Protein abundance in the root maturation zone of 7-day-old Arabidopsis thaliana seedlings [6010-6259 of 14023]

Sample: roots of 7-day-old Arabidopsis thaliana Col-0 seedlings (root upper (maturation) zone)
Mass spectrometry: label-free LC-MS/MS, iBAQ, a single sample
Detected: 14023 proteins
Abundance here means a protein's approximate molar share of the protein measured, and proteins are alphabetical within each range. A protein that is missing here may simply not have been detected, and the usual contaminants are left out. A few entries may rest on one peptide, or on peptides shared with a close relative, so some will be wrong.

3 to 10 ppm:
5FCL (5-formyltetrahydrofolate cyclo-ligase, mitochondrial) [Q8L539]; ABCG2 (ABC transporter G family member 2) [Q9ZUT0]; ABCG20 (ABC transporter G family member 20) [Q9LFG8]; ABCI19 (ABC transporter I family member 19) [Q3EDJ0]; ACD22.3 (Alpha-crystallin domain-containing protein 22.3) [Q84K79]; AHL (3',5'-bisphosphate nucleotidase AHL) [Q38945]; AHL10 (AT-hook motif nuclear-localized protein 10) [O22812]; AHL7 (AT-hook motif nuclear-localized protein 7) [Q4V3E0]; ALF4 (Aberrant root formation protein 4) [Q84VX3]; AMT2 (Ammonium transporter 2) [Q9M6N7]; ARL8D (ADP-ribosylation factor-like protein 8d) [F4IZ82]; ARR1 (Two-component response regulator ARR1) [Q940D0]; ASG2 (Protein ALTERED SEED GERMINATION 2) [Q94BQ3].
ASK10 (Shaggy-related protein kinase kappa) [Q39019]; At1g01630 (Putative polyphosphoinositide binding protein) [AT1G01630]; At1g01920 (SET domain-containing protein) [AT1G01920]; At1g03030 ((thale cress) hypothetical protein) [AT1G03030]; At1g04990 (Zinc finger CCCH domain-containing protein 3) [Q94AD9]; At1g06060 (LisH and RanBPM domains containing protein) [AT1G06060]; At1g09390 (GDSL esterase/lipase At1g09390) [O80522]; At1g12380 (DUF7963 domain-containing protein) [AT1G12380]; At1g14120 (2-oxoglutarate-dependent dioxygenase DAO) [AT1G14120]; At1g15370 (Coatomer subunit zeta) [AT1G15370]; AT1G15420; At1g16000 (GAG1At protein) [AT1G16000]; At1g17330 (HD/PDEase domain-containing protein) [AT1G17330].
At1g22750 (Transmembrane protein) [AT1G22750]; At1g22910 (RNA-binding (RRM/RBD/RNP motifs) family protein) [AT1G22910]; At1g24290 (AAA-type ATPase family protein) [AT1G24290]; At1g27150 (T7N9.21) [AT1G27150]; At1g30070 (Calcyclin-binding protein) [AT1G30070]; At1g30440 (BTB/POZ domain-containing protein At1g30440) [Q9S9Q9]; At1g30540 (N-acetyl-D-glucosamine kinase) [AT1G30540]; At1g31760 (DM2 domain-containing protein) [AT1G31760]; At1g31830 (Probable polyamine transporter At1g31830) [Q9C6S5]; At1g33050 (Uncharacterized protein) [AT1G33050]; At1g51890 (Probable LRR receptor-like protein kinase At1g51890) [C0LGG6]; At1g54790 (GDSL esterase/lipase At1g54790) [Q3ECP6]; At1g55840 (At1g55840/F14J16_2) [AT1G55840].
At1g56440 (TPR5) [AT1G56440]; At1g60670 (Uncharacterized protein) [AT1G60670]; At1g64385 (At1g64385) [AT1G64385]; At1g65280 (DNAJ heat shock N-terminal domain-containing protein) [AT1G65280]; AT1G65540; At1g67360 (REF/SRPP-like protein At1g67360) [Q9FYF7]; At1g75030 (TLP-3) [AT1G75030]; AT1G78880; At1g80030 (AT1G80030 protein) [AT1G80030]; At1g80170 (Probable polygalacturonase At1g80170) [Q94AJ5]; At1g80720 (At1g80720) [AT1G80720]; At2g04410 (RPM1-interacting protein 4 (RIN4) family protein) [AT2G04410]; At2g15240 (At2g15240/F15A23.2) [AT2G15240].
At2g15270 (PRKR-interacting protein 1) [AT2G15270]; At2g16790 (Gluconokinase) [Q9SLE0]; At2g18690 (Transmembrane protein) [AT2G18690]; At2g26920 ((thale cress) hypothetical protein) [AT2G26920]; At2g27660 (Cysteine/Histidine-rich C1 domain family protein) [AT2G27660]; At2g30720 (Uncharacterized protein At2g30720) [AT2G30720]; At2g30840 (Fe2OG dioxygenase domain-containing protein) [AT2G30840]; At2g34160 (Uncharacterized protein At2g34160) [O22969]; At2g35800 (EF-hand domain-containing protein) [AT2G35800]; At2g36480 (Uncharacterized protein At2g36480) [AT2G36480]; At2g36930 (Expressed protein) [AT2G36930]; At2g40430 (Ribosome biogenesis protein NOP53) [O22892]; At2g43320 ((thale cress) hypothetical protein) [AT2G43320].
At2g44970 (Uncharacterized protein At2g44970) [AT2G44970]; At3g03320 (ASCH domain-containing protein) [AT3G03320]; At3g06390 (CASP-like protein 1D2) [Q9SQU2]; At3g08947 (ARM repeat superfamily protein) [AT3G08947]; At3g11560 (Uncharacterized protein At3g11560) [AT3G11560]; At3g14090 (Exocyst subunit Exo70 family protein) [AT3G14090]; At3g17340 (ARM repeat superfamily protein) [AT3G17340]; At3g18230 (Uncharacterized protein At3g18230) [AT3G18230]; At3g18430 (Calcineurin b subunit (Protein phosphatase 2b regulatory subunit)-like protein) [AT3G18430]; At3g19870 (AP-5 complex subunit beta-like protein) [AT3G19870]; At3g20800 (Cell differentiation protein RCD1 homolog) [AT3G20800]; At3g23540 (Serine aminopeptidase S33 domain-containing protein) [AT3G23540]; At3g26380 (Alpha-galactosidase) [AT3G26380].
At3g29170 ((thale cress) hypothetical protein) [AT3G29170]; At3g50120 (Uncharacterized protein) [AT3G50120]; At3g58470 (Protein-lysine N-methyltransferase At3g58470) [AT3G58470]; AT3G59820; At4g03120 (U1 small nuclear ribonucleoprotein C) [Q56XE4]; At4g16695 (Transmembrane protein) [AT4G16695]; At4g17650 ((thale cress) hypothetical protein) [AT4G17650]; At4g20720 (GD3B) [AT4G20720]; AT4G20760; At4g23590 (Probable aminotransferase TAT4) [Q8VYP2]; At4g23885 (Uncharacterized protein) [AT4G23885]; At4g25070 (Caldesmon-like protein) [AT4G25070]; At4g25180 (At4g25180) [AT4G25180].
At4g25610 (C2H2-type domain-containing protein) [AT4G25610]; At4g33625 (At4g33625) [AT4G33625]; At4g35930 (F-box protein At4g35930) [Q5XF11]; At5g05100 ((thale cress) hypothetical protein) [AT5G05100]; At5g10290 (Probable LRR receptor-like serine/threonine-protein kinase At5g10290) [C0LGT1]; At5g11010 (Polynucleotide 5'-hydroxyl-kinase NOL9) [Q8VYP6]; AT5G23760; At5g28910 (Alpha-(1,6)-fucosyltransferase) [AT5G28910]; At5g35735 (Cytochrome b561 and DOMON domain-containing protein At5g35735) [Q9FKH6]; At5g36290 (GDT1-like protein 3) [Q93Y38]; At5g39970 (Glucose/Sorbosone dehydrogenase domain-containing protein) [AT5G39970]; At5g44450 (Alpha N-terminal protein methyltransferase 1) [Q5PP70]; At5g44480 (Putative UDP-arabinose 4-epimerase 4) [Q9FI17].
At5g44620 (AT5G44620 protein) [AT5G44620]; At5g46780 (VQ domain-containing protein) [AT5G46780]; At5g47940 (40S ribosomal protein S27) [AT5G47940]; At5g51130 (Probable RNA methyltransferase At5g51130) [Q6NPC9]; At5g52950 (LIM domain protein) [AT5G52950]; At5g53330 ((thale cress) hypothetical protein) [AT5G53330]; At5g57480 (AAA-ATPase At5g57480) [Q9FKM3]; At5g59210 (Myosin heavy chain-like protein) [AT5G59210]; At5g65910 (BSD domain-containing protein) [AT5G65910]; At5g66950 (Uncharacterized protein At5g66950) [AT5G66950]; AtbZIP52 [AT1G06850]; ATG18H (Autophagy-related protein 18h) [Q8H1Q5]; ATTI6 (Defensin-like protein 197) [O22869].
B'ETA (Serine/threonine protein phosphatase 2A 59 kDa regulatory subunit B' eta isoform) [Q9LU89]; BAM2 (Beta-amylase 2, chloroplastic) [O65258]; BGAL3 (Beta-galactosidase 3) [Q9SCV9]; BHLH128 (Transcription factor bHLH128) [Q8H102]; BHLH3 (Transcription factor bHLH3) [O23487]; BZIP29 (bZIP transcription factor 29) [Q8H1F0]; CALS2 (Callose synthase 2) [Q9SL03]; CAMTA6 (Calmodulin-binding transcription activator 6) [Q9LSP8]; CAPH (Condensin complex subunit 2) [Q564K3]; CAR11 (Protein C2-DOMAIN ABA-RELATED 11) [Q9FIK8]; CBSDUF5 (DUF21 domain-containing protein At5g52790) [Q9LTD8]; CHR12 (Probable ATP-dependent DNA helicase CHR12) [F4J9M5]; CIP7 (COP1-interacting protein 7) [O80386].
CKL8 (Casein kinase 1-like protein 8) [Q9LSX4]; CKX4 (Cytokinin dehydrogenase 4) [Q9FUJ2]; CLPB4 (Chaperone protein ClpB4, mitochondrial) [Q8VYJ7]; CM2 (Chorismate mutase 2) [Q9S7H4]; COBL5 (COBRA-like protein 5) [Q9FME5]; COG6 (Conserved oligomeric Golgi complex subunit 6) [Q6NMI3]; COX6B-3 (Cytochrome c oxidase subunit 6b-3) [Q9SUD3]; CRCK3 (Calmodulin-binding receptor-like cytoplasmic kinase 3) [Q9ASQ5]; CSY1 (Citrate synthase 1, peroxisomal) [Q9LXS7]; CYCH1-1 (Cyclin-H1-1) [Q8W5S1]; CYP57 (Peptidyl-prolyl cis-trans isomerase CYP57) [Q6Q152]; DDR4 (DDT domain-containing protein DDR4) [F4IDY7]; DELTA-ADR (AP-3 complex subunit delta) [Q9C744].
DET2 (Steroid 5-alpha-reductase DET2) [Q38944]; DOF4.1 (Dof zinc finger protein DOF4.1) [Q9M161]; DTX29 (Protein DETOXIFICATION 29) [Q38956]; DTX40 (Protein DETOXIFICATION 40) [Q9LVD9]; ECI1 (Enoyl-CoA delta isomerase 1, peroxisomal) [O04469]; EHD2 (EH domain-containing protein 2) [B3LF48]; ELP5 (Elongator complex protein 5) [F4IQJ2]; EMB1687 (Probable ribonuclease P/MRP protein subunit POP5) [Q6AWV1]; FH7 (Formin-like protein 7) [Q9XIE0]; FHY3 (Protein FAR-RED ELONGATED HYPOCOTYL 3) [Q9LIE5]; FLA4 (Fasciclin-like arabinogalactan protein 4) [Q9SNC3]; FTA (Protein farnesyltransferase/geranylgeranyltransferase type-1 subunit alpha) [Q9LX33]; FTSH5 (ATP-dependent zinc metalloprotease FTSH 5, chloroplastic) [Q9FH02].
FUT12 (Putative fucosyltransferase-like protein) [Q9FX97]; GATA25 (GATA transcription factor 25) [Q9LRH6]; GC2 (Golgin candidate 2) [B0F9L7]; GDP1 (G-patch domain-containing protein 1) [Q940M0]; GN (ARF guanine-nucleotide exchange factor GNOM) [Q42510]; gpmA1 (2,3-bisphosphoglycerate-dependent phosphoglycerate mutase 1) [Q9LM13]; GSTU9 (Glutathione S-transferase U9) [Q9FUT0]; HSFA1B (Heat stress transcription factor A-1b) [O81821]; HSFC1 (Heat stress transcription factor C-1) [Q9LV52]; ICR2 (Interactor of constitutive active ROPs 2, chloroplastic) [Q9ZQC5]; ILP1 (Transcriptional repressor ILP1) [Q9FNN3]; INDH (Iron-sulfur protein required for NADH dehydrogenase, mitochondrial) [O49472]; IQD29 (Protein IQ-DOMAIN 29) [A0A1P8B0B7].
KAS (3-oxoacyl-[acyl-carrier-protein] synthase, mitochondrial) [Q8L3X9]; KCS1 (3-ketoacyl-CoA synthase 1) [Q9MAM3]; KCS2 (3-ketoacyl-CoA synthase 2) [Q5XEP9]; KCS4 (3-ketoacyl-CoA synthase 4) [Q9LN49]; KCS9 (3-ketoacyl-CoA synthase 9) [Q9SIX1]; KIN14N (Kinesin-like protein KIN-14N) [P46875]; KIN7C (Kinesin-like protein KIN-7C, mitochondrial) [Q8W5R6]; KIN7D (Kinesin-like protein KIN-7D, mitochondrial) [Q8W5R5]; LCB2b (Long chain base biosynthesis protein 2b) [Q9M304]; LPEAT2 (Lysophospholipid acyltransferase LPEAT2) [Q8S8S2]; LPR2 (Multicopper oxidase LPR2) [Q949X9]; LTPG28 (Non-specific lipid transfer protein GPI-anchored 28) [Q1G3I0]; MAD1 (Mitotic spindle checkpoint protein MAD1) [Q9LTY1].
MAG2 (RINT1-like protein MAG2) [Q9STU3]; MAP2A (Methionine aminopeptidase 2A) [Q9FV49]; MAP65-6 (65-kDa microtubule-associated protein 6) [Q9SIS3]; MBD4 (Methyl-CpG-binding domain-containing protein 4) [Q9LYB9]; MDH3 (Malate dehydrogenase 3, cytoplasmic) [Q9FJU0]; MED12 (Mediator of RNA polymerase II transcription subunit 12) [H3K2Y6]; MED19A (Mediator of RNA polymerase II transcription subunit 19a) [Q9FMP0]; MED4 (Mediator of RNA polymerase II transcription subunit 4) [Q9LZ00]; MGD1 (Monogalactosyldiacylglycerol synthase 1, chloroplastic) [O81770]; MKK6 (Mitogen-activated protein kinase kinase 6) [Q9FJV0]; MON1 (Vacuolar fusion protein MON1 homolog) [Q9SKN1]; MORF6 (Multiple organellar RNA editing factor 6, mitochondrial) [O82169]; MRS2-11 (Magnesium transporter MRS2-11, chloroplastic) [Q058N4].
NIP1-2 (Aquaporin NIP1-2) [Q8LFP7]; NPC1 (Non-specific phospholipase C1) [Q8L7Y9]; NRAMP3 (Metal transporter Nramp3) [Q9SNV9]; NTH2 (Endonuclease III homolog 2, chloroplastic) [B9DFZ0]; NUDT2 (Nudix hydrolase 2) [Q94B74]; NUDT23 (Nudix hydrolase 23, chloroplastic) [P93740]; OBE2 (Protein OBERON 2) [Q9LUB7]; PAP27 (Probable inactive purple acid phosphatase 27) [Q5MAU8]; PBL1 (Probable serine/threonine-protein kinase PBL1) [Q8H186]; PCMP-H28 (Pentatricopeptide repeat-containing protein At4g21065) [A8MQA3]; PCR11 (Protein PLANT CADMIUM RESISTANCE 11) [Q9SX24]; PDL2 (Pterin-4-alpha-carbinolamine dehydratase 2, mitochondrial) [Q6QJ72]; PER61 (Probable peroxidase 61) [Q9FLV5].
PETJ (Cytochrome c6, chloroplastic) [Q93VA3]; PGPS1 (CDP-diacylglycerol--glycerol-3-phosphate 3-phosphatidyltransferase 1, chloroplastic/mitochondrial) [O80952]; PIF4 (Transcription factor PIF4) [Q8W2F3]; PIN3 (Auxin efflux carrier component 3) [Q9S7Z8]; PLP3B (Thioredoxin domain-containing protein PLP3B) [Q8LCV1]; PME16 (Probable pectinesterase/pectinesterase inhibitor 16) [Q9SKX2]; PME20 (Probable pectinesterase/pectinesterase inhibitor 20) [O22256]; PRA1B6 (PRA1 family protein B6) [Q9LYQ4]; PRORP3 (Proteinaceous RNase P 3) [F4JKB6]; PRT6 (E3 ubiquitin-protein ligase PRT6) [F4KCC2]; RABA1F (Ras-related protein RABA1f) [Q9FJH0]; RABA5B (Ras-related protein RABA5b) [Q9SRS5]; RCF3 (RNA-binding KH domain-containing protein RCF3) [Q8W4B1].
RID1 (Pre-mRNA-splicing factor ATP-dependent RNA helicase DEAH10) [F4IE66]; RIN4 (RPM1-interacting protein 4) [Q8GYN5]; RNJ (Ribonuclease J) [Q84W56]; RNS3 (Ribonuclease 3) [P42815]; RPL10B (Large ribosomal subunit protein uL16y) [Q08770]; RPS26A (Small ribosomal subunit protein eS26y) [P49206]; RRF (Ribosome-recycling factor, chloroplastic) [Q9M1X0]; SAMC1 (S-adenosylmethionine carrier 1, chloroplastic/mitochondrial) [Q94AG6]; SAP11 (Zinc finger AN1 and C2H2 domain-containing stress-associated protein 11) [Q8VZ42]; SBP3 (Selenium-binding protein 3) [Q9LK38]; SETH3 (Probable arabinose 5-phosphate isomerase) [Q9M1T1]; SNL2 (Paired amphipathic helix protein Sin3-like 2) [Q9LFQ3]; STP13 (Sugar transport protein 13) [Q94AZ2].
SUC2 (Sucrose transport protein SUC2) [Q39231]; SWI3A (SWI/SNF complex subunit SWI3A) [Q8W475]; SWI3B (SWI/SNF complex subunit SWI3B) [Q84JG2]; TAP46 (PP2A regulatory subunit TAP46) [Q8LDQ4]; TBL35 (Protein trichome birefringence-like 35) [Q8RXQ1]; TFCC (Tubulin-folding cofactor C) [Q9SMR2]; TGH (G patch domain-containing protein TGH) [Q8GXN9]; THAL (Protein THALLO) [Q8L3P4]; TIG (Trigger factor-like protein TIG, Chloroplastic) [Q8S9L5]; TOM2A (Tobamovirus multiplication protein 2A) [Q9C5W7]; UBP26 (Ubiquitin carboxyl-terminal hydrolase 26) [Q9SCJ9]; UGT71B1 (UDP-glycosyltransferase 71B1) [Q9LSY9]; UGT74F1 (Flavonol 7-O-beta-glucosyltransferase UGT74F1) [O22820].
VIP6 (Protein CTR9 homolog) [B5X0I6]; WPP1 (WPP domain-containing protein 1) [Q9FMH6]; XTH9 (Xyloglucan endotransglucosylase/hydrolase protein 9) [Q8LDW9].